## Changes in rice leaf metabolites between 15 and 30 days after flowering at ambient temperature (negative-ion LC-MS)

Rice plants grown in the field at ambient temperature were sampled 15 and 30 days after flowering, spanning grain filling. Over this period the leaves senesce and export nitrogen and carbon to the developing grain. Leaf extracts were profiled by untargeted reversed-phase LC-MS in negative ion mode.

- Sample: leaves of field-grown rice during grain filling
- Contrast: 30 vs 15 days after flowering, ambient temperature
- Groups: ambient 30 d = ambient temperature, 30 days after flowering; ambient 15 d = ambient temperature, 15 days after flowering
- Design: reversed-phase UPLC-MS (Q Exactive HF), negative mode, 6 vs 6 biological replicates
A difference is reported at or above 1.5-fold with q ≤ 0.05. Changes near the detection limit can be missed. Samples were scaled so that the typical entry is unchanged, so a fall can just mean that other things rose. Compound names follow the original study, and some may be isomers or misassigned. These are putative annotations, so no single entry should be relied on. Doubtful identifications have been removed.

Of 66 compounds tested, 4 were higher and 17 lower in “ambient 30 d” than in “ambient 15 d”.

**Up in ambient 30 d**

| metabolite | factor | replicates agreeing |
| --- | --- | --- |
| cis-Aconitic acid | 5.5-fold | 6/6 |
| Gluconic acid | 3-fold | 6/6 |
| Quinic acid | 2.7-fold | 6/6 |
| Isoorientin | 1.6-fold | 6/6 |

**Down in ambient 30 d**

| compound | factor | replicates agreeing |
| --- | --- | --- |
| LPI 18:3 | 8.5-fold | 6/6 |
| Jasmonoylisoleucine | 6.2-fold | 6/6 |
| 16-Hydroxyhexadecanoic acid | 5.3-fold | 6/6 |
| 12,13-DiHOME | 3.5-fold | 6/6 |
| 9,12,13-Trihydroxy-15-octadecenoic acid | 3.3-fold | 6/6 |
| 9,10-DiHOME | 3.1-fold | 6/6 |
| 2-Oxoglutaric acid | 2.7-fold | 6/6 |
| 13-HODE | 2.7-fold | 6/6 |
| Jasmonic acid | 2.7-fold | 6/6 |
| LPE 18:3 | 2.1-fold | 6/6 |
| LPG 16:0 | 2-fold | 6/6 |
| SQMG 16:0 | 1.9-fold | 6/6 |
| 13-HOTrE | 1.9-fold | 6/6 |
| PI 18:3_18:3 | 1.9-fold | 6/6 |
| LPG 16:1 | 1.7-fold | 5/6 |
| 12-OPDA | 1.6-fold | 6/6 |
| Fumaric acid | 1.5-fold | 6/6 |

Oxylipins and lysophospholipids dominate the compounds that fall with age: LPI 18:3 drops 8.5-fold and jasmonoylisoleucine 6.2-fold, and 16-hydroxyhexadecanoic acid, the DiHOMEs, 13-HODE and jasmonic acid also decline. cis-Aconitic acid rises 5.5-fold, with gluconic and quinic acids also higher at 30 days.